Title: SE 29:1_18:1

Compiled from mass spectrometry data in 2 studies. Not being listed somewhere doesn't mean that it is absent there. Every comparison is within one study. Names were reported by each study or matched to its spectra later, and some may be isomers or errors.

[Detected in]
- root (Arabidopsis thaliana)  2 studies
- shoot (Arabidopsis thaliana)  2 studies

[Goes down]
- 30 ng/ml tunicamycin vs 0.003% DMSO mock, ire1a ire1b double mutant, in shoots of 14-day-old Arabidopsis thaliana seedlings grown in vitro: 2.7× (n=6)
- ire1a ire1b double mutant vs wild type, both on 30 ng/ml tunicamycin, in shoots of 14-day-old Arabidopsis thaliana seedlings grown in vitro: 2.4× (n=6)